**Serum metabolites in postmenopausal women using combined estrogen plus progestin therapy compared with nonusers**

Untargeted liquid chromatography–mass spectrometry was used to profile serum from postmenopausal women in a US nutrition cohort. Women currently taking an estrogen together with a progestin were compared with women taking no postmenopausal hormones. The progestin is added to protect the uterine lining from estrogen-driven growth. Hormone use was not assigned at random, so the groups may differ in other respects as well.

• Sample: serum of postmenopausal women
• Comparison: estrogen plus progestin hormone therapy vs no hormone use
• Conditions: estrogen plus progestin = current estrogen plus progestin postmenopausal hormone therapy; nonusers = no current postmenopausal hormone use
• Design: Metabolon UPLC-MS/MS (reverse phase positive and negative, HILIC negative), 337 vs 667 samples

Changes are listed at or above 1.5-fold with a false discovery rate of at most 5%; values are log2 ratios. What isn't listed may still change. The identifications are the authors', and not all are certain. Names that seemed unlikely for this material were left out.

Of 709 compounds compared, 4 were higher and none lower in “estrogen plus progestin” than in “nonusers”.

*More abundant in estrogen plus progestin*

| molecule | log2 fold change |
| --- | --- |
| Estrone sulfate | +1.6 |
| Pipecolic acid | +0.6 |
| PE 16:0_18:1 | +0.6 |
| His-Ala | +0.6 |

Estrone sulfate, the main circulating estrogen conjugate, is the most increased compound, in line with estrogen intake. Other increases are modest and include pipecolic acid, a phosphatidylethanolamine and the dipeptide His-Ala.